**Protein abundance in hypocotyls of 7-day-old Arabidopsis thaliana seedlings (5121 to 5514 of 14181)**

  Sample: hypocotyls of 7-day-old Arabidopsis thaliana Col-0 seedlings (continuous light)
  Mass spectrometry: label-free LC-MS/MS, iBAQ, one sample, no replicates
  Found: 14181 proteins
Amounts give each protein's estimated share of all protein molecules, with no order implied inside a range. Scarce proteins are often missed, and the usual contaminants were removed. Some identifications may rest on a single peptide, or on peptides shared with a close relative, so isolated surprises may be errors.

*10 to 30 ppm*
AAA1 (Katanin p60 ATPase-containing subunit A1) [Q9SEX2]; AAE2 (Isovalerate--CoA ligase AAE2) [Q9SEY5]; AATL1 (Lysine histidine transporter-like 8) [Q9SX98]; ABCB1 (ABC transporter B family member 1) [Q9ZR72]; ABCB27 (ABC transporter B family member 27) [Q0WML0]; ABCF5 (ABC transporter F family member 5) [Q9LV93]; ACP3 (Acyl carrier protein 3, chloroplastic) [P25702]; ACX1.2 (Putative peroxisomal acyl-coenzyme A oxidase 1.2) [Q9ZQP2]; ADF5 (Actin-depolymerizing factor 5) [Q9ZNT3]; AFPH2 (AFP homolog 2) [Q9SV55]; AHL14 (AT-hook motif nuclear-localized protein 14) [A1L4X7]; AL1 (PHD finger protein ALFIN-LIKE 1) [Q9FFF5]; ALA1 (Phospholipid-transporting ATPase 1) [P98204]; APUM5 (Pumilio homolog 5) [Q9LJX4]; ARD4 (Acireductone dioxygenase 4) [Q8H185].
ARF8 (Auxin response factor 8) [Q9FGV1]; ARP3 (Actin-related protein 3) [Q9SAF1]; ASE1 (Amidophosphoribosyltransferase 1, chloroplastic) [Q9SI61]; At1g01630 (Putative polyphosphoinositide binding protein) [AT1G01630]; At1g02960 (Kinetochore protein) [AT1G02960]; At1g05070 (At1g05070/T7A14_6) [AT1G05070]; At1g06960 (U2 small nuclear ribonucleoprotein B'' 2) [Q8H1S6]; At1g14120 (2-oxoglutarate-dependent dioxygenase DAO) [AT1G14120]; At1g14960 ((thale cress) hypothetical protein) [AT1G14960]; At1g15410 (Uncharacterized protein At1g15410) [AT1G15410]; AT1G15420; At1g15470 (Serine-threonine kinase receptor-associated protein) [AT1G15470]; At1g15860 (Defective in cullin neddylation protein) [AT1G15860]; At1g16520 ((thale cress) hypothetical protein) [AT1G16520]; At1g17350 (Probable complex I intermediate-associated protein 30) [Q9LQI7].
At1g18180 (3-oxo-5-alpha-steroid 4-dehydrogenase (DUF1295)) [AT1G18180]; AT1G18460; At1g20370 (F14O10.3 protein) [AT1G20370]; At1g22180 (CRAL-TRIO domain-containing protein) [AT1G22180]; At1g24350 (AT1G24350 protein) [AT1G24350]; At1g26761 (Arabinanase/levansucrase/invertase) [AT1G26761]; AT1G27540; At1g27752 (Ubiquitin system component Cue protein) [AT1G27752]; At1g29030 (Apoptosis inhibitory protein 5 (API5)) [AT1G29030]; At1g30720 (Berberine bridge enzyme-like 10) [Q9SA87]; At1g33610 (Uncharacterized protein) [AT1G33610]; At1g36050 (Uncharacterized protein At1g36050) [AT1G36050]; AT1G42470; At1g47840 (Hexokinase-like 1 protein) [Q9FZG4]; At1g48750 ((thale cress) hypothetical protein) [AT1G48750].
At1g50575 ((thale cress) hypothetical protein) [AT1G50575]; At1g51410 (NAD-dependent epimerase/dehydratase domain-containing protein) [AT1G51410]; At1g52540 (non-specific serine/threonine protein kinase) [AT1G52540]; At1g55450 (S-adenosyl-L-methionine-dependent methyltransferases superfamily protein) [AT1G55450]; At1g55630 (Pentatricopeptide repeat-containing protein At1g55630) [Q7X6A5]; At1g56660 (Uncharacterized protein) [AT1G56660]; At1g58280 (Phosphoglycerate mutase-like protein 2) [F4IBB2]; At1g60770 (Large ribosomal subunit protein mL101 (rPPR4)) [O22714]; At1g62000 (UPF0540 protein At1g62000) [Q39168]; At1g62080 (UPF0540 protein At1g62080) [O04575]; At1g62150 (Mitochondrial transcription termination factor family protein) [AT1G62150]; At1g62600 (Flavin-containing monooxygenase FMO GS-OX-like 4) [Q94BV5]; At1g64950 (Cytochrome P450) [AT1G64950]; At1g65295 (Ubiquitin carboxyl-terminal hydrolase) [AT1G65295]; At1g67540 (Transmembrane protein) [AT1G67540].
At1g69510 (cAMP-regulated phosphoprotein 19-related protein) [AT1G69510]; At1g71430 (Uncharacterized protein) [AT1G71430]; At1g71810 (Uncharacterized aarF domain-containing protein kinase At1g71810, chloroplastic) [Q94BU1]; At1g72175 (E3 ubiquitin-protein ligase RNF170-like protein (DUF 1232)) [AT1G72175]; At1g72500 (Inter alpha-trypsin inhibitor, heavy chain-like protein) [AT1G72500]; At1g75140 (Uncharacterized membrane protein At1g75140) [Q9FRK5]; At1g75560 (CCHC-type domain-containing protein) [AT1G75560]; At1g78200 (Probable protein phosphatase 2C 17) [Q8L7I4]; At1g78800 (Alpha-1,3/1,6-mannosyltransferase ALG2) [AT1G78800]; At1g79720 ((thale cress) hypothetical protein) [AT1G79720]; At1g80270 (Pentatricopeptide repeat-containing protein At1g80270, mitochondrial) [Q9C977]; At2g02160 (Zinc finger CCCH domain-containing protein 17) [Q9ZUM0]; At2g03420 (Uncharacterized protein At2g03420) [AT2G03420]; At2g15220 (Plant basic secretory protein (BSP) family protein) [AT2G15220]; At2g18630 (UPF0496 protein At2g18630) [Q56XQ0].
At2g18900 (Uncharacterized protein At2g18900) [AT2G18900]; At2g21190 (ER lumen protein retaining receptor family protein) [AT2G21190]; At2g26780 (ARM repeat superfamily protein) [AT2G26780]; At2g31240 (Putative kinesin light chain) [AT2G31240]; At2g31350 (Hydroxyacylglutathione hydrolase 2, mitochondrial) [Q9SID3]; At2g31710 (Vacuolar ATPase assembly integral membrane protein VMA21 homolog) [AT2G31710]; At2g34300 (Probable methyltransferase PMT25) [Q0WT31]; AT2G34510; At2g35800 (EF-hand domain-containing protein) [AT2G35800]; At2g36360 (AT2G36360 protein) [AT2G36360]; At2g37050 (Putative receptor-like protein kinase) [AT2G37050]; At2g39190 (ABC1 atypical kinase-like domain-containing protein) [AT2G39190]; At2g39420 (Putative phospholipase) [AT2G39420]; At2g39630 (Nucleotide-diphospho-sugar transferases superfamily protein) [AT2G39630]; At2g40280 (Probable methyltransferase PMT23) [Q9SIZ3].
At2g40800 ((thale cress) hypothetical protein) [AT2G40800]; At2g41950 (At2g41950/T6D20.26) [AT2G41950]; At2g43630 (Nucleusenvelope protein) [AT2G43630]; At2g46100 ((thale cress) hypothetical protein) [AT2G46100]; At2g47540 (Pollen Ole e 1 allergen and extensin family protein) [AT2G47540]; At3g01630 (Uncharacterized protein At3g01630) [AT3G01630]; At3g02220 (Small acidic-like protein) [AT3G02220]; At3g02650 (Small ribosomal subunit protein mS80 (rPPR6)) [P0C896]; At3g03320 (ASCH domain-containing protein) [AT3G03320]; At3g03340 (Uncharacterized protein At3g03340) [AT3G03340]; At3g03590 (DM2 domain-containing protein) [AT3G03590]; At3g04930 (Probable transcription factor At3g04930) [Q9CAV7]; At3g05190 (Branched-chain-amino-acid aminotransferase-like protein 1) [Q8W0Z7]; At3g05520 (F-actin-capping protein subunit alpha) [O82631]; At3g05600 (soluble epoxide hydrolase) [AT3G05600].
AT3G06670; At3g08680 (Probable inactive receptor kinase At3g08680) [Q9C9Y8]; At3g09350 (Fes1A) [AT3G09350]; At3g13940 (DNA binding / DNA-directed RNA polymerase) [AT3G13940]; At3g14620 (Putative cytochrome P450) [AT3G14620]; At3g15710 (signal peptidase I) [AT3G15710]; At3g16300 (CASP-like protein 3A1) [Q3EB59]; At3g16565 (Threonyl and alanyl tRNA synthetase second additional domain-containing protein) [AT3G16565]; At3g16895 (Defensin-like protein 47) [Q3E7C7]; At3g18240 (Small ribosomal subunit protein mS35 mitochondrial conserved domain-containing protein) [AT3G18240]; At3g19120 (AT3g19120/MVI11_3) [AT3G19120]; At3g22220 (HAT transposon superfamily) [AT3G22220]; At3g24040 (Glycosyltransferase) [AT3G24040]; At3g24190 (AT3g24190/MUJ8_17) [AT3G24190]; At3g26700 (non-specific serine/threonine protein kinase) [AT3G26700].
At3g28700 (Protein arginine methyltransferase NDUFAF7) [AT3G28700]; At3g45740 (Hydrolase family protein / HAD-superfamily protein) [AT3G45740]; At3g46630 (Uncharacterized protein) [AT3G46630]; At3g51010 ((thale cress) hypothetical protein) [AT3G51010]; At3g51250 (Senescence/dehydration-associated protein At3g51250) [Q9SD22]; At3g52390 (At3g52390) [AT3G52390]; At3g52570 (AT3g52570/F22O6_50) [AT3G52570]; At3g52640/At3g52650 (Nicastrin) [Q8GUM5]; AT3G54200; AT3G56750; AT3G58110; AT3G59820; At3g60510 (3-hydroxyisobutyryl-CoA hydrolase-like protein 1, mitochondrial) [Q5XF59]; At3g61080 (Protein-ribulosamine 3-kinase, chloroplastic) [Q9LEW8]; At3g62240 (Putative zinc-finger protein) [AT3G62240].
AT3G62650; At3g63000 (NPL4-like protein 1) [Q9LYC2]; At4g01037 (Protein WHAT'S THIS FACTOR 1 homolog, chloroplastic) [A0MFS5]; At4g01040 (Chitinase domain-containing protein 1) [AT4G01040]; At4g01410 (At4g01410) [AT4G01410]; At4g01883 (Coenzyme Q-binding protein COQ10 START domain-containing protein) [AT4G01883]; At4g02370 (AT4g02370 protein) [AT4G02370]; At4g06599 (Ubiquitin-like domain-containing CTD phosphatase) [Q8W3M6]; At4g08690 ((thale cress) hypothetical protein) [AT4G08690]; At4g13730 (Ypt/Rab-GAP domain of gyp1p superfamily protein) [AT4G13730]; AT4G14060; At4g16510 (YbaK/aminoacyl-tRNA synthetase-associated domain-containing protein) [AT4G16510]; At4g16770 (AT4G16770 protein) [AT4G16770]; AT4G17140; At4g20330 (Transcription initiation factor IIE subunit beta) [AT4G20330].
At4g20930 (Probable 3-hydroxyisobutyrate dehydrogenase, mitochondrial) [Q9SUC0]; At4g24290 (MACPF domain-containing protein At4g24290) [Q9STW5]; At4g26965 (NADH dehydrogenase [ubiquinone] 1 alpha subcomplex subunit 12) [AT4G26965]; At4g27740 (Protein yippee-like At4g27740) [Q2V3E2]; At4g28740 (LOW PSII ACCUMULATION-like protein) [AT4G28740]; At4g30600 (AT4g30600/F17I23_60) [AT4G30600]; At4g31080 (Lunapark zinc ribbon domain-containing protein) [AT4G31080]; At4g32960 (BRISC and BRCA1-A complex member 1) [AT4G32960]; At4g33180 (Alpha/beta-Hydrolases superfamily protein) [AT4G33180]; At5g03900 (Uncharacterized protein At5g03900, chloroplastic) [Q8GW20]; At5g04060 (Probable methyltransferase PMT7) [Q9LZA4]; At5g10020 (Probable inactive receptor kinase At5g10020) [Q0WR59]; At5g14600 (tRNA (adenine(58)-N(1))-methyltransferase) [AT5G14600]; At5g15270 (RNA-binding KH domain-containing protein) [AT5G15270]; At5g19110 (Eukaryotic aspartyl protease family protein) [AT5G19110].
At5g19130 (GPI transamidase component family protein / Gaa1-like family protein) [AT5G19130]; At5g19680 (Protein phosphatase 1 regulatory inhibitor subunit PPP1R7 homolog) [Q84WJ9]; At5g20200 (Nucleoporin-like protein) [AT5G20200]; AT5G23200; At5g38060 (Carboxypeptidase) [AT5G38060]; At5g38940 (Germin-like protein subfamily 1 member 11) [Q9FMA8]; AT5G40660; At5g46420 (Uncharacterized protein At5g46420) [AT5G46420]; At5g48840 (Pantoate--beta-alanine ligase) [Q9FKB3]; At5g49215 (Pectin lyase-like superfamily protein) [AT5G49215]; At5g50380 (Exocyst subunit Exo70 family protein) [AT5G50380]; AT5G51410; At5g52410 (Oxidoreductase/transition metal ion-binding protein) [AT5G52410]; At5g52580 (TBC1 domain family member 15) [AT5G52580]; At5g53310 ((thale cress) hypothetical protein) [AT5G53310].
At5g54855 (AT1g27100/T7N9_16) [AT5G54855]; AT5G54940; At5g55050 (GDSL esterase/lipase At5g55050) [Q9FIA1]; AT5G55210; At5g56730 (Zinc protease PQQL-like) [Q9FJT9]; At5g58200 (Phosphoesterase) [AT5G58200]; At5g58410 (E3 ubiquitin-protein ligase listerin) [Q9FGI1]; At5g58640 ((thale cress) hypothetical protein) [AT5G58640]; At5g58950 (At5g58950) [AT5G58950]; At5g59480 (Putative ripening-related protein-like) [AT5G59480]; At5g63440 (UPF0235 protein At5g63440) [Q8GWQ6]; At5g64090 (Hyccin) [AT5G64090]; At5g64500 (Probable sphingolipid transporter spinster homolog 2) [Q9FLG8]; ATG9 (Autophagy-related protein 9) [Q8RUS5]; ATP23 (Mitochondrial inner membrane protease ATP23) [Q9SRP6].
B''ALPHA (Serine/threonine protein phosphatase 2A regulatory subunit B''alpha) [Q9XGR4]; BAT1 (Brassinosteroid-related acyltransferase 1) [Q9SZ58]; BGLU8 (Beta-glucosidase 8) [Q67XN2]; BRR2C (DExH-box ATP-dependent RNA helicase DExH14) [Q9FNQ1]; CALS12 (Callose synthase 12) [Q9ZT82]; CAMTA3 (Calmodulin-binding transcription activator 3) [Q8GSA7]; CASP2 (Casparian strip membrane protein 2) [Q9CAX3]; CAT1 (Catalase-1) [Q96528]; CBP60B (Calmodulin-binding protein 60 B) [Q9FKL6]; CDC48E (Cell division control protein 48 homolog E) [Q9LZF6]; CDKC-2 (Cyclin-dependent kinase C-2) [Q8W4P1]; CENH3 (Histone H3-like centromeric protein CENH3) [Q8RVQ9]; CER3 (Very-long-chain aldehyde decarbonylase CER3) [Q8H1Z0]; CID12 (Polyadenylate-binding protein-interacting protein 12) [Q9S7N9]; CID4 (Polyadenylate-binding protein-interacting protein 4) [Q94AM9].
CKA3 (Casein kinase II subunit alpha-3) [O64817]; CKB1 (Casein kinase II subunit beta-1) [P40228]; CLPX1 (CLP protease regulatory subunit CLPX1, mitochondrial) [Q9FK07]; COI1 (Coronatine-insensitive protein 1) [O04197]; COQ5 (2-methoxy-6-polyprenyl-1,4-benzoquinol methylase, mitochondrial) [Q9LVC8]; COR413PM1 (Cold-regulated 413 plasma membrane protein 1) [Q9XIM7]; CPK12 (Calcium-dependent protein kinase 12) [Q42396]; CPK13 (Calcium-dependent protein kinase 13) [Q8W4I7]; CPK29 (Calcium-dependent protein kinase 29) [Q8RWL2]; CPK9 (Calcium-dependent protein kinase 9) [Q38868]; CPP1 (Protein CHAPERONE-LIKE PROTEIN OF POR1, chloroplastic) [Q9FN50]; CRWN3 (Protein CROWDED NUCLEI 3) [Q9CA42]; CSLB3 (Cellulose synthase-like protein B3) [Q8RX83]; CSLG3 (Cellulose synthase-like protein G3) [Q0WVN5]; CTF2A [AT2G35660].
CYP23 (Peptidyl-prolyl cis-trans isomerase CYP23) [Q8LDR3]; CYP71B11 (Cytochrome P450 71B11) [P58049]; DCL (Protein DCL homolog, chloroplastic) [Q9C642]; DER2.1 (Derlin-2.1) [Q8VZ96]; DGAT3 (Diacylglycerol O-acyltransferase 3) [Q9C5W0]; DMR6 (Protein DOWNY MILDEW RESISTANCE 6) [Q9FLV0]; DOT2 (SART-1 family protein DOT2) [Q9LFE0]; DPL1 (Sphingosine-1-phosphate lyase) [Q9C509]; ECH (Golgi apparatus membrane protein-like protein ECHIDNA) [Q8LEK2]; EIF4B1 (Eukaryotic translation initiation factor 4B1) [Q9LIN5]; EMB1796 (Pentatricopeptide repeat-containing protein At3g49240, mitochondrial) [Q9M3A8]; EMB260 [AT1G24340]; EML4 (Protein EMSY-LIKE 4) [Q08A72]; EPSIN3 (Clathrin interactor EPSIN 3) [Q93YP4]; ERDJ3A (DnaJ protein ERDJ3A) [Q9SR96].
EXO (Protein EXORDIUM) [Q9ZPE7]; FAO4B (Long-chain-alcohol oxidase FAO4B) [Q94BP3]; FCLY (Farnesylcysteine lyase) [P57681]; FHY1 (Flavin mononucleotide hydrolase 1, chloroplatic) [Q84VZ1]; FPP6 (Filament-like plant protein 6) [Q9C698]; FY (Flowering time control protein FY) [Q6NLV4]; GASA4 (Gibberellin-regulated protein 4) [P46690]; GATC (Glutamyl-tRNA(Gln) amidotransferase subunit C, chloroplastic/mitochondrial) [F4JV80]; GAUT10 (Probable galacturonosyltransferase 10) [Q9SKT6]; GCP2 (Gamma-tubulin complex component 2) [Q9C5H9]; GGT1 (Glutathione hydrolase 1) [Q8VYW6]; GMT1 (Glycosylinositol phosphorylceramide mannosyl transferase 1) [Q9LY62]; GN (ARF guanine-nucleotide exchange factor GNOM) [Q42510]; GNAT7 (GCN5-related N-acetyltransferase 7, chloroplastic) [Q94AC8]; GPAT8 (Probable glycerol-3-phosphate acyltransferase 8) [Q5XF03].
GPDHC1 (Glycerol-3-phosphate dehydrogenase [NAD(+)] GPDHC1, cytosolic) [O22216]; GRIK2 (Serine/threonine-protein kinase GRIK2) [Q5HZ38]; GRIP (Protein GRIP) [Q8S2T0]; GRP23 (Pentatricopeptide repeat-containing protein At1g10270) [Q9SY69]; GSTU18 (Glutathione S-transferase U18) [Q9FUS9]; GSTU24 (Glutathione S-transferase U24) [Q9SHH6]; GTE4 (Transcription factor GTE4) [Q9LNC4]; GTS1 (WD repeat-containing protein GTS1) [Q944S2]; HAG3 (Elongator complex protein 3) [Q93ZR1]; HDA6 (Histone deacetylase 6) [Q9FML2]; HIPP07 (Heavy metal-associated isoprenylated plant protein 7) [Q9C5D3]; HIR1 (Hypersensitive-induced response protein 1) [Q9FM19]; HIR3 (Hypersensitive-induced response protein 3) [Q9SRH6]; HLP (Large ribosomal subunit protein uL14mz) [Q93Z17]; HSFB2B (Heat stress transcription factor B-2b) [Q9T0D3].
ICP55 (Intermediate cleaving peptidase 55, mitochondrial) [F4HZG9]; KAS (3-oxoacyl-[acyl-carrier-protein] synthase, mitochondrial) [Q8L3X9]; KEG (E3 ubiquitin-protein ligase KEG) [Q9FY48]; KIN14M (Kinesin-like protein KIN-14M) [P46864]; KINUA (Kinesin-like protein KIN-UA) [Q9FZ06]; KMS1 (Vacuole membrane protein KMS1) [Q5XF36]; LFR (Armadillo repeat-containing protein LFR) [Q9LS90]; LHCA5 (Photosystem I chlorophyll a/b-binding protein 5, chloroplastic) [Q9C639]; LIP1 (Lipoyl synthase, mitochondrial) [Q9ZWT1]; LPEAT1 (Lysophospholipid acyltransferase LPEAT1) [Q8L7R3]; LPPE1 (Lipid phosphate phosphatase epsilon 1, chloroplastic) [F4J220]; LPPG (Lipid phosphate phosphatase gamma) [Q6NLA5]; LSH4 (Protein LIGHT-DEPENDENT SHORT HYPOCOTYLS 4) [Q9LW68]; LSM3A (Sm-like protein LSM3A) [Q9LMN4]; LTPG12 (Non-specific lipid transfer protein GPI-anchored 12) [Q9ZVC7].
MAPDA (N6-mAMP deaminase) [Q8LPL7]; MAPR4 (Membrane-associated progesterone-binding protein 4) [Q2HIW2]; MCM2 (DNA replication licensing factor MCM2) [Q9LPD9]; MED4 (Mediator of RNA polymerase II transcription subunit 4) [Q9LZ00]; MED9 (Mediator of RNA polymerase II transcription subunit 9) [Q8RWA2]; MES14 (Putative methylesterase 14, chloroplastic) [Q9FVW3]; MLS (Malate synthase) [Q9LZC3]; NADK2 (NAD kinase 2, chloroplastic) [Q9C5W3]; NAP1 (Protein NAP1) [Q5S2C4]; NAT5 (Nucleobase-ascorbate transporter 5) [Q8RWE9]; NBR1 (Protein NBR1 homolog) [Q9SB64]; NDX1 (Protein NEOXANTHIN-DEFICIENT 1) [Q8GWB2]; NEDD1 (Protein NEDD1) [B3H5K9]; NF-YC11 [AT3G12480]; NFD3 (Small ribosomal subunit protein uS11m) [Q8VZT8].
NFD5 (Small ribosomal subunit protein mS77 (rPPR2)) [Q8LEZ4]; NIFU5 (NifU-like protein 5, mitochondrial) [Q9C8J2]; NIP1-2 (Aquaporin NIP1-2) [Q8LFP7]; NOA1 (NO-associated protein 1, chloroplastic/mitochondrial) [Q66GP9]; NRPA1 (DNA-directed RNA polymerase I subunit 1) [Q9SVY0]; NRPA2 (DNA-directed RNA polymerase I subunit 2) [F4I366]; NSH3 (Nucleoside hydrolase 3) [Q8RY23]; NUP1 (Nuclear pore complex protein NUP1) [Q9CAF4]; OHP1 (Light-harvesting complex-like protein OHP1, chloroplastic) [O81208]; PAP11 (Probable plastid-lipid-associated protein 11, chloroplastic) [O81304]; PAT13 (Probable protein S-acyltransferase 13) [Q94C49]; PCMP-H66 (Pentatricopeptide repeat-containing protein At2g15690, mitochondrial) [Q9ZQE5]; PER63 (Peroxidase 63) [Q9FL16]; PER9 (Peroxidase 9) [Q96512]; PFK6 (ATP-dependent 6-phosphofructokinase 6) [Q9M076].
PIN3 (Auxin efflux carrier component 3) [Q9S7Z8]; PKL (CHD3-type chromatin-remodeling factor PICKLE) [Q9S775]; PLM (Protein PHLOEM UNLOADING MODULATOR) [Q9XIG2]; PMAT2 (Phenolic glucoside malonyltransferase 2) [Q9LRQ8]; PME59 (Probable pectinesterase/pectinesterase inhibitor 59) [Q9FHN5]; PNG1 (Peptide-N(4)-(N-acetyl-beta-glucosaminyl)asparagine amidase) [Q9FGY9]; PNM1 (Small ribosomal subunit protein mL104 (rPPR9)) [Q9FME4]; POT13 (Potassium transporter 13) [Q8LPL8]; PP2A3 (Serine/threonine-protein phosphatase PP2A-3 catalytic subunit) [Q07100]; PP2C42 (Probable protein phosphatase 2C 42) [Q0V7V2]; PPR336 (Small ribosomal subunit protein mS86 (rPPR1)) [Q8LE47]; PPX1 (Serine/threonine-protein phosphatase PP-X isozyme 1) [P48529]; PRMT3 (Probable protein arginine N-methyltransferase 3) [Q0WVD6]; PRP40A (Pre-mRNA-processing protein 40A) [B6EUA9]; PTST (Protein PTST homolog 3, chloroplastic) [F4KFB3].
PUMPKIN (Uridylate kinase PUMPKIN, chloroplastic) [Q9LSA9]; PUX11 (Plant UBX domain-containing protein 11) [Q9ZW74]; PUX2 (Plant UBX domain-containing protein 2) [Q9ZU93]; PYL4 (Abscisic acid receptor PYL4) [O80920]; QSOX2 (Sulfhydryl oxidase 2) [Q9ZU40]; RABA4B (Ras-related protein RABA4b) [Q9SMQ6]; RABG3D (Ras-related protein RABG3d) [Q9C820]; RCF3 (RNA-binding KH domain-containing protein RCF3) [Q8W4B1]; RD21C (Probable cysteine protease RD21C) [Q9LT78]; REC3 (Protein REDUCED CHLOROPLAST COVERAGE 3) [F4HZK4]; REIL2 (Cytoplasmic 60S subunit biogenesis factor REI1 homolog 2) [Q9ZQ18]; RER1A (Protein RER1A) [O48670]; RER6 (Protein RETICULATA-RELATED 6, chloroplastic) [Q8RWG3]; RFC2 (Replication factor C subunit 2) [Q9CAM7]; RFC4 (Replication factor C subunit 4) [Q93ZX1].
RFC5 (Replication factor C subunit 5) [Q9CAQ8]; RGLG1 (E3 ubiquitin-protein ligase RGLG1) [Q9SS90]; RH42 (DEAD-box ATP-dependent RNA helicase 42) [Q8H0U8]; RICE2 (Protein RISC-INTERACTING CLEARING 3'-5' EXORIBONUCLEASE 2) [Q9FNG3]; RNR1 (Ribonucleoside-diphosphate reductase large subunit) [Q9SJ20]; RPA3A (Replication protein A 14 kDa subunit A) [Q9LXK1]; rpl33 (Large ribosomal subunit protein bL33c) [P56796]; RPL35C (Large ribosomal subunit protein uL29x) [Q9M3D2]; RPS12 (Small ribosomal subunit protein uS12m) [P92532]; RRP45B (Exosome complex component RRP45B) [Q9M209]; RRP6L2 (Protein RRP6-like 2) [A9LLI7]; SAC6 (Phosphoinositide phosphatase SAC6) [Q7X911]; SBT1.3 (Subtilisin-like protease SBT1.3) [Q9FLI4]; SBT2.1 (Subtilisin-like protease SBT2.1) [Q9SA75]; SBT2.2 (Subtilisin-like protease SBT2.2) [Q9SUN6].
SCPL11 (Serine carboxypeptidase-like 11) [Q2V465]; SCPL27 (Serine carboxypeptidase-like 27) [Q9SFB5]; SCPL28 (Serine carboxypeptidase-like 28) [Q8S8K6]; SIA1 (Sialyltransferase-like protein 1) [Q8VZJ0]; SOT11 (Cytosolic sulfotransferase 11) [Q8RV79]; SPP3B (Probable sucrose-phosphatase 3b) [Q93XN8]; SR (Serine racemase) [Q2PGG3]; SRK2B (Serine/threonine-protein kinase SRK2B) [Q9C958]; SRX (Sulfiredoxin, chloroplastic/mitochondrial) [Q8GY89]; STP4 (Sugar transport protein 4) [Q39228]; SUC2 (Sucrose transport protein SUC2) [Q39231]; SUS4 (Sucrose synthase 4) [Q9LXL5]; SUS5 (Sucrose synthase 5) [F4K5W8]; SWA1 (Protein SLOW WALKER 1) [O82266]; SWO1 (Protein SWOLLEN 1) [F4JP43].
SYP61 (Syntaxin-61) [Q946Y7]; TBL38 [AT1G29050]; TCP3 (Transcription factor TCP3) [Q9MAH8]; TGD4 (Protein TRIGALACTOSYLDIACYLGLYCEROL 4, chloroplastic) [Q9M903]; TMKL1 (Putative kinase-like protein TMKL1) [P33543]; TMN6 (Transmembrane 9 superfamily member 6) [Q9C720]; TOL6 (TOM1-like protein 6) [O80910]; TOM1 (Tobamovirus multiplication protein 1) [Q9FEG2]; TOM2AH1 (Tetraspanin-20) [Q9SVU4]; TTM1 (Inorganic pyrophosphatase TTM1) [Q9C9B9]; TYW1 (S-adenosyl-L-methionine-dependent tRNA 4-demethylwyosine synthase) [Q8RXN5]; UGT75B1 (UDP-glycosyltransferase 75B1) [Q9LR44]; UGT76C2 (UDP-glycosyltransferase 76C2) [Q9FIA0]; UKL1 (Uridine/cytidine kinase UKL1, chloroplastic) [Q9FKS0]; VPS52 (Vacuolar protein sorting-associated protein 52 A) [Q94KD3].
WDR55 (WD repeat-containing protein 55) [O80775]; XEG113 (Arabinosyltransferase XEG113) [Q8VXZ5]; XI-2 (Myosin-6) [Q9LKB9]; XTH28 (Probable xyloglucan endotransglucosylase/hydrolase protein 28) [Q38909].